**SM 18:1;O2/24:0**

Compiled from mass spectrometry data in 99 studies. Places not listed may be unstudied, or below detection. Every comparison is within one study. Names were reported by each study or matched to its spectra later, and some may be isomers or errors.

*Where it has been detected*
- blood plasma (Homo sapiens)	16 studies
- blood serum (Homo sapiens)	8 studies
- liver (Mus musculus)	8 studies
- blood serum (Mus musculus)	7 studies
- blood plasma (Mus musculus)	3 studies
- brain (Mus musculus)	3 studies
- HCT116 cells (Homo sapiens)	2 studies
- A549 cells (Homo sapiens)	2 studies
- feces (Homo sapiens)	2 studies
- breast milk (Homo sapiens)	2 studies
- colon (Mus musculus)	2 studies
- gastrocnemius muscle (Mus musculus)	2 studies
- cerebral cortex (Mus musculus)	2 studies
- quadriceps muscle (Mus musculus)	2 studies
- blood serum (Rattus norvegicus)	2 studies
- blood serum (Sus scrofa)	2 studies
- skin (Anas platyrhynchos)	1 study
- milk (Bos grunniens)	1 study
- milk (Bubalus bubalis)	1 study
- milk (Camelus bactrianus)	1 study
- milk (Capra hircus)	1 study
- CHO-K1 GS cells (Cricetulus griseus)	1 study
- CHO-K1 cells (Cricetulus griseus)	1 study
- CHO-S cells (Cricetulus griseus)	1 study
- CHO DG44 cells (Cricetulus griseus)	1 study
- CHO-DXB11 cells (Cricetulus griseus)	1 study
- milk (Equus caballus)	1 study
- blood serum (Gallus gallus)	1 study
- peripheral blood mononuclear cells (Homo sapiens)	1 study
- blood (Homo sapiens)	1 study
- colostrum (Homo sapiens)	1 study
- colorectal tumor (Homo sapiens)	1 study
- HEC-1-B cells (Homo sapiens)	1 study
- A549 cells (Homo sapiens with Alphainfluenzavirus influenzae)	1 study
- 786-O xenograft tumor (Homo sapiens with Mus musculus)	1 study
- cortical organoids (Homo sapiens)	1 study
- Ramos cells (Homo sapiens)	1 study
- saliva (Homo sapiens)	1 study
- urine (Homo sapiens)	1 study
- PC-3M cells (Homo sapiens)	1 study
- skin (Homo sapiens)	1 study
- patient-derived xenograft tumor (Homo sapiens with Mus musculus)	1 study
- breast tumor (Homo sapiens)	1 study
- meconium (Homo sapiens)	1 study
- leukocytes (Homo sapiens)	1 study
- oropharynx (Homo sapiens)	1 study
- meningioma (Homo sapiens)	1 study
- MCF-7 cells (Homo sapiens)	1 study
- MDA-MB-231 cells (Homo sapiens)	1 study
- milk (Homo sapiens)	1 study
- glioblastoma xenograft (Homo sapiens with Mus musculus)	1 study
- OVCAR-8 cells (Homo sapiens)	1 study
- follicular fluid (Homo sapiens)	1 study
- cerebral cortex (Homo sapiens)	1 study
- PANC-1 cells (Homo sapiens)	1 study
- SW1990 cells (Homo sapiens)	1 study
- pancreas (Homo sapiens)	1 study
- Panc 10.05 cells (Homo sapiens)	1 study
- EO771 cells (Mus musculus)	1 study
- MSIE cells (Mus musculus)	1 study
- C2C12 cells (Mus musculus)	1 study
- hepatocytes (Mus musculus)	1 study
- milk (Mus musculus)	1 study
- lung (Mus musculus)	1 study
- epididymal white adipose tissue (Mus musculus)	1 study
- skeletal muscle (Mus musculus)	1 study
- visceral white adipose tissue (Mus musculus)	1 study
- embryonic stem cells (Mus musculus)	1 study
- prostate (Mus musculus)	1 study
- placenta (Mus musculus)	1 study
- fetal serum (Mus musculus)	1 study
- kidney (Mus musculus)	1 study
- embryonic fibroblasts (Mus musculus)	1 study
- heart (Mus musculus)	1 study
- bone marrow-derived megakaryocytes (Mus musculus)	1 study
- macrophages (Mus musculus)	1 study
- striatum (Mus musculus)	1 study
- milk (Ovis aries)	1 study
- left ventricle (Papio anubis)	1 study
- backfat (Sus scrofa)	1 study
- heart (Sus scrofa)	1 study
- milk (Sus scrofa)	1 study
- liver (Sus scrofa)	1 study

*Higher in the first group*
- human A549 lung carcinoma cells; Newcastle disease virus infection (MOI 3, 24 h) vs mock: 4.8x (n=5)
- human A549 lung adenocarcinoma cells; influenza A H1N1 (WSN) infection vs mock: 2x (n=6)

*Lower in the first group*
- mouse EO771 breast cancer cells; palmitoleic acid (5 µM, 2 days) vs DMSO: 1.8x (n=3)
- human HCT116 colorectal cancer cells; ECI2 overexpression vs negative control vector: 3.2x (n=3)
- donor T follicular helper cells sorted from spleens of mouse recipients 8 days after LCMV infection; Acaca deficiency vs control, day 8 after LCMV infection: 2.7x (n=4)